**Medicagenic acid**

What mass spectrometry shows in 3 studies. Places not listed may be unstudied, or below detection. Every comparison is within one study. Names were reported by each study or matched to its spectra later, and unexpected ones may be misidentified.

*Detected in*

* leaf (Medicago sativa); 1 study
* leaf (Medicago x varia); 1 study
* fine root (Medicago x varia); 1 study
* rumen fluid (Ovis aries); 1 study